**N-Acetylisoleucine**

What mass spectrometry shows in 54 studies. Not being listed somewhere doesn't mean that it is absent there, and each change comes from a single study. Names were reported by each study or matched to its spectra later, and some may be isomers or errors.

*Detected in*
blood plasma (Homo sapiens) [10 studies]
blood serum (Mus musculus) [7 studies]
urine (Homo sapiens) [5 studies]
blood serum (Homo sapiens) [5 studies]
feces (Homo sapiens) [4 studies]
liver (Mus musculus) [3 studies]
gastrocnemius muscle (Mus musculus) [2 studies]
blood plasma (Mus musculus) [2 studies]
leaf (Amaranthus caudatus) [1 study]
leaf (Amaranthus cruentus) [1 study]
leaf (Amaranthus hypochondriacus) [1 study]
blood serum (Capra hircus) [1 study]
feces (Felis catus) [1 study]
HEK293 cells (Homo sapiens) [1 study]
colostrum (Homo sapiens) [1 study]
Ramos cells (Homo sapiens) [1 study]
patient-derived xenograft tumor (Homo sapiens with Mus musculus) [1 study]
MCF-7 cells (Homo sapiens) [1 study]
MDA-MB-231 cells (Homo sapiens) [1 study]
glioblastoma xenograft (Homo sapiens with Mus musculus) [1 study]
ISE6 cells (Ixodes scapularis) [1 study]
ISE6 cells (Ixodes scapularis with Anaplasma phagocytophilum) [1 study]
ISE6 cells (Ixodes scapularis with Borrelia burgdorferi) [1 study]
ISE6 cells (Ixodes scapularis with Rickettsia buchneri) [1 study]
MSIE cells (Mus musculus) [1 study]
lung (Mus musculus) [1 study]
skeletal muscle (Mus musculus) [1 study]
visceral white adipose tissue (Mus musculus) [1 study]
embryonic stem cells (Mus musculus) [1 study]
placenta (Mus musculus) [1 study]
fetal serum (Mus musculus) [1 study]
cecal contents (Mus musculus) [1 study]
embryonic fibroblasts (Mus musculus) [1 study]
striatum (Mus musculus) [1 study]
heart (Mus musculus) [1 study]
brain (Mus musculus) [1 study]
grain (Oryza sativa) [1 study]
blood serum (Ovis aries) [1 study]
cecal content (Rattus norvegicus) [1 study]
blood serum (Rattus norvegicus) [1 study]
cultured cells (Saccharomyces cerevisiae) [1 study]
blood serum (Sus scrofa) [1 study]
heart (Sus scrofa) [1 study]

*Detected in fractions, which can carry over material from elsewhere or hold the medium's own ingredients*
cultured cells, culture medium (Enterococcus faecalis) [1 study]
cultured cells, culture medium (Klebsiella aerogenes) [1 study]
cultured cells, culture medium (Morganella morganii) [1 study]
MSIE cells, culture medium (Mus musculus) [1 study]
cultured cells, culture medium (Proteus mirabilis) [1 study]
cultured cells, culture medium (Providencia stuartii) [1 study]

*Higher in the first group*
venous blood serum of healthy adult men | after maximal exercise vs at rest, sprinters | 1.6x (n=8)
blood serum of 87-week-old female C57BL/6J mice | calorie restriction (fasted overnight) vs ad libitum feeding (not fasted) | 1.5x (n=8)
flash-frozen stool of human infants admitted to neonatal intensive care | second vs first sampling time point (about 3 weeks later) | 3.7x (n=16)
leaves of 2-month-old greenhouse-grown Amaranthus cruentus plants | cultivar Hopi Red Dye vs Golden Giant | 2.6x (n=3)

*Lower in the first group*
mature unmilled grains of Asian rice (Oryza sativa) varieties | black rice varieties vs red rice varieties | 1.6x (n=24)